Metabolites in intestinal contents of largemouth bass on a control diet (positive-mode LC-MS)

Intestinal contents were taken from largemouth bass (Micropterus salmoides) fed a standard control diet and analysed by untargeted reverse-phase LC-MS in positive ion mode. Each replicate is a pool from several fish. The material combines digesta from the feed, host bile and secretions, and metabolites made by gut microbes.

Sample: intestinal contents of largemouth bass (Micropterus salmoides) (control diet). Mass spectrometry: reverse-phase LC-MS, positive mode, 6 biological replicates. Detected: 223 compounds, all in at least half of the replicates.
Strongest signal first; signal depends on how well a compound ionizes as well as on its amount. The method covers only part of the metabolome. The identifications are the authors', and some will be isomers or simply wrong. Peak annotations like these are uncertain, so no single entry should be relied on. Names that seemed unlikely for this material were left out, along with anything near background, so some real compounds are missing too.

| rank | metabolite |
| --- | --- |
| 1 | Choline |
| 2 | Taurocholic acid |
| 3 | LPC 18:1 |
| 4 | Creatinine |
| 5 | Tyrosine |
| 6 | LPC 22:6 |
| 7 | LPC O-16:0 |
| 8 | Valine |
| 9 | LPE 18:0 |
| 10 | Methionine |
| 11 | Gly-Leu |
| 12 | Glu-Leu |
| 13 | LPE 16:0 |
| 14 | Arginine |
| 15 | PC 16:0_18:1 |
| 16 | Ile-Val |
| 17 | Ser-Leu |
| 18 | Val-Val |
| 19 | Asp-Ile |
| 20 | Histamine |
| 21 | Val-Leu |
| 22 | Betaine |
| 23 | LPC 16:1 |
| 24 | Lysine |
| 25 | Phe-Ile |
| 26 | Gly-Ile |
| 27 | Glu-Ile |
| 28 | Ile-Ile |
| 29 | Ser-Ile |
| 30 | LPE 18:1 |
| 31 | Pro-Leu |
| 32 | Pro-Val |
| 33 | Sphingosine |
| 34 | Glutamic acid |
| 35 | Thr-Leu |
| 36 | Agmatine |
| 37 | Gln-Leu |
| 38 | Pro-Ile |
| 39 | Gly-Phe |
| 40 | Ser-Val |
| 41 | Tyr-Pro |
| 42 | Carnitine |
| 43 | Ile-Phe |
| 44 | LPC 18:3 |
| 45 | PC 18:0_18:2 |
| 46 | Thr-Val |
| 47 | Phe-Pro |
| 48 | Threonine |
| 49 | Gly-Val |
| 50 | Gly-Pro |
| 51 | Leu-Gln |
| 52 | Cyclo(prolyl-hydroxyprolyl) |
| 53 | Ile-Met |
| 54 | Asp-Phe |
| 55 | Gln-Ile |
| 56 | Phe-Glu |
| 57 | Phe-Val |
| 58 | Glu-Val |
| 59 | Pro-Ala |
| 60 | Asp-Tyr |
| 61 | 13-OxoODE |
| 62 | Hyp-Gly |
| 63 | Ile-Thr |
| 64 | Pro-Pro |
| 65 | Tyr-Leu |
| 66 | LPC 20:5 |
| 67 | Lys-Ile |
| 68 | Palmitoylethanolamide |
| 69 | Taurine |
| 70 | LPC 22:5 |
| 71 | Val-Gln |
| 72 | Ile-Tyr |
| 73 | Ile-Glu |
| 74 | LPC 20:4 |
| 75 | Ser-Phe |
| 76 | Ile-Gln |
| 77 | Riboflavin |
| 78 | Phe-Thr |
| 79 | Asn-Phe |
| 80 | Trp-Leu |
| 81 | Cytidine |
| 82 | Ile-His |
| 83 | Pantothenic acid |
| 84 | Pro-Phe |
| 85 | CAR 2:0 |
| 86 | Arsenobetaine |
| 87 | Leu-His |
| 88 | Val-Glu |
| 89 | LPC 20:2 |
| 90 | Gly-Trp |
| 91 | MG 16:0 |
| 92 | Anserine |
| 93 | Phe-Gly |
| 94 | Ala-Phe |
| 95 | MG 18:2 |
| 96 | Glu-Met |
| 97 | Gln-Val |
| 98 | Val-Met |
| 99 | Gly-Met |
| 100 | His-Phe |
| 101 | PC 16:0_16:0 |
| 102 | Thr-Pro |
| 103 | Glu-Tyr |
| 104 | Sphinganine |
| 105 | Asp-Lys |
| 106 | CAR 16:1 |
| 107 | Maltose |
| 108 | Phe-Gln |
| 109 | Ala-Pro |
| 110 | Asparagine |
| 111 | Trp-Pro |
| 112 | Phe-Ala |
| 113 | Nicotinic acid |
| 114 | LPC 20:3 |
| 115 | Trp-Val |
| 116 | Gly-Lys |
| 117 | Stearoyl ethanolamide |
| 118 | CAR 14:2 |
| 119 | Gln-Thr |
| 120 | CAR 18:1 |
| 121 | Phytosphingosine |
| 122 | Methionine sulfoxide |
| 123 | LPE 18:2 |
| 124 | His-Val |
| 125 | Val-Pro |
| 126 | Serine |
| 127 | Asp-Trp |
| 128 | Asp-Pro |
| 129 | Deoxyadenosine |
| 130 | N6,N6,N6-Trimethyllysine |
| 131 | CAR 16:0 |
| 132 | Asn-Thr |
| 133 | Ile-Lys |
| 134 | Asp-Gln |
| 135 | MG 14:0 |
| 136 | Ser-Tyr |
| 137 | Ile-Hyp |
| 138 | Thr-Phe |
| 139 | CAR 14:1 |
| 140 | MG 18:1 |
| 141 | LPE 16:1 |
| 142 | Urocanic acid |
| 143 | Ser-Met |
| 144 | LPC 22:4 |
| 145 | Gln-Met |
| 146 | Ala-Met |
| 147 | Thiamine |
| 148 | Leu-Arg |
| 149 | Asp-Arg |
| 150 | Cyclo(Pro-Pro) |
| 151 | Tyr-Val |
| 152 | Ile-Trp |
| 153 | Trp-Thr |
| 154 | Phe-Asn |
| 155 | Pro-Tyr |
| 156 | Uracil |
| 157 | PC 16:0_20:5 |
| 158 | CAR 8:0 |
| 159 | Pro-Met |
| 160 | CAR 10:0 |
| 161 | Pro-Gln |
| 162 | Gln-Gln |
| 163 | Glu-Glu |
| 164 | Pro-Glu |
| 165 | Pro-Trp |
| 166 | CAR 12:1 |
| 167 | Gln-Pro |
| 168 | Spermidine |
| 169 | LPE 18:3 |
| 170 | CAR 4:0 |
| 171 | PE P-18:0_20:4 |
| 172 | Trp-Met |
| 173 | CAR 18:2 |
| 174 | CAR 18:0 |
| 175 | Ala-Trp |
| 176 | Phe-Met |
| 177 | Met-Val |
| 178 | Tyr-Glu |
| 179 | Tyr-Met |
| 180 | Cyclo(Leu-Pro) |
| 181 | Lys-Ala |
| 182 | Phe-Phe |
| 183 | Asn-Tyr |
| 184 | Tyr-Gly |
| 185 | Thr-Tyr |
| 186 | Val-Tyr |
| 187 | Ile-Arg |
| 188 | Trp-Gly |
| 189 | MG 16:1 |
| 190 | Ser-Lys |
| 191 | Trp-Gln |
| 192 | SM 18:1;O2/18:0 |
| 193 | Trp-Phe |
| 194 | Glu-Lys |
| 195 | Ornithine |
| 196 | PE 16:0_18:2 |
| 197 | Trp-Ala |
| 198 | Met-Glu |
| 199 | PC 18:0_22:6 |
| 200 | CAR 14:0 |
| 201 | 1-Methyladenosine |
| 202 | Phe-Lys |
| 203 | CAR 3:0 |
| 204 | Tyr-Phe |
| 205 | Trimethylamine N-oxide |
| 206 | CAR 10:1 |
| 207 | Cyclo(Ile-Ala) or Cyclo(Leu-Ala) |
| 208 | Biliverdin |
| 209 | Arg-Val |
| 210 | LPE 20:2 |
| 211 | Met-Phe |
| 212 | N-Acetylmethionine |
| 213 | CAR 6:0 |
| 214 | CAR 12:0 |
| 215 | Lys-Val |
| 216 | His-Trp |
| 217 | Cyclo(Ala-Pro) |
| 218 | Cer 18:1;O2/16:0 |
| 219 | Cystine |
| 220 | N-Acetylphenylalanine |
| 221 | CAR 20:4 |
| 222 | CAR 20:5 |
| 223 | Trp-Glu |

Choline, taurocholic acid and lysophosphatidylcholines rank near the top; fish conjugate bile acids mainly with taurine, so taurocholate reflects bile entering the gut. Free amino acids and a large number of dipeptides point to protein digestion. Arsenobetaine, an arsenic compound typical of marine animals, most likely arrives with marine ingredients in the feed.